Title: Small-molecule content of fission yeast Schizosaccharomyces pombe cells grown in low-glucose minimal medium (positive-mode HILIC LC-MS)

Wild-type haploid fission yeast (strain 972 h-) was grown at 26 °C in EMM2 minimal medium with glucose limited to 0.1%. The cells were quenched in cold methanol and their polar metabolites were profiled by hydrophilic-interaction liquid chromatography and Orbitrap mass spectrometry in positive ion mode. Fission yeast is a single-celled eukaryote that makes all its amino acids from the simple salts and glucose of this medium, which is supplemented with a few vitamins.

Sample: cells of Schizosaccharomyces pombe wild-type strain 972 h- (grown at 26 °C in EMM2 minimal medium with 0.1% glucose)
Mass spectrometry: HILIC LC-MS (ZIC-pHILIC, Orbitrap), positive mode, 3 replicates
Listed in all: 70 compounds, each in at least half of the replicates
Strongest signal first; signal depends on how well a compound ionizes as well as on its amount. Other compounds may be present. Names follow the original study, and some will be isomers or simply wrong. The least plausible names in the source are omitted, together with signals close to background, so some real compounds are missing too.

Glycerophosphocholine
Arginine
NAD+
Glutathione disulfide
ATP
Ferrichrome
Glutamine
Histidine
Phenylalanine
S-Adenosylhomocysteine
Citrulline
N-Acetylglutamic acid
Ophthalmic acid
Dimethylhistidine
AMP
ADP
NADH
Pantothenic acid
Methylhistidine
N-Acetylarginine
Tyrosine
Argininosuccinic acid
Adenine
Hercynine
1-Methyladenosine
Histidinol
N6-Acetyllysine
Threonine
GDP-glucose
Nicotinamide
Ergothioneine
Tryptophan
Valine
Biotin
NADPH
Proline
Glutamic acid methyl ester
Methionine
NADP+
S-Adenosylcysteine
Inosine
FAD
1-Methylguanosine
Cytidine
S-Adenosylmethionine
Adenosine
Dimethylguanosine
N2-Acetyllysine
Dimethyllysine
Desferrichrome
Trimethyllysine
IMP
N-Acetylornithine
CDP-choline
N-Acetylglucosamine
SAICAR
N-Acetylleucine or N-Acetylisoleucine
Glucosamine
Betaine
Acetyl-CoA
HMG-CoA
Methyllysine
Coenzyme A
Carnitine
2-Aminoadipic acid
4-Aminobenzoic acid
CAR 6:0
S-Methylergothioneine
3-Carboxypropyl trimethylammonium
Kynurenine

Glycerophosphocholine and arginine lead the list, and yeasts store arginine in the vacuole. Ferrichrome, the hydroxamate siderophore that fission yeast makes to store iron, is prominent, and its iron-free form desferrichrome is also detected. Several histidine derivatives of the ergothioneine pathway appear together: methylhistidine, dimethylhistidine, hercynine and ergothioneine.